# Coenzyme Q8

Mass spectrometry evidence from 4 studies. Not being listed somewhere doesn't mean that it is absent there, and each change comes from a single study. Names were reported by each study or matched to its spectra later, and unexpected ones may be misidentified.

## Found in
* cultured cells (Escherichia coli) — 1 study
* heart (Mus musculus) — 1 study
* cultured cells (Vibrio harveyi) — 1 study

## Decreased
* 300 m vs 150 m depth [sinking particles (marine snow) collected by net trap in the North Pacific Subtropical Gyre]: 2.8× (n=13)